# TG 16:1_38:4

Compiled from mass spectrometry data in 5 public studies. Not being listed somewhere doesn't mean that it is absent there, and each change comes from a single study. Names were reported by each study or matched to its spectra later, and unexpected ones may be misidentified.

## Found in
* blood serum (Homo sapiens)	1 study
* blood plasma (Homo sapiens)	1 study
* breast cancer cell lines (Homo sapiens)	1 study
* EO771 cells (Mus musculus)	1 study
* blubber (Tursiops truncatus)	1 study

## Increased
* mouse EO771 breast cancer cells; palmitoleic acid (5 µM, 2 days) vs DMSO: 29-fold (n=3)